## BMP 34:1

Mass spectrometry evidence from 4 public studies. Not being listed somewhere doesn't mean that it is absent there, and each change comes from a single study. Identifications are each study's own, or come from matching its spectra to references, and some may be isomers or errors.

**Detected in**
  CHO-K1 cells (Cricetulus griseus)	1 study
  skeletal muscle (Homo sapiens)	1 study
  heart left ventricle (Homo sapiens)	1 study
  heart (Mus musculus)	1 study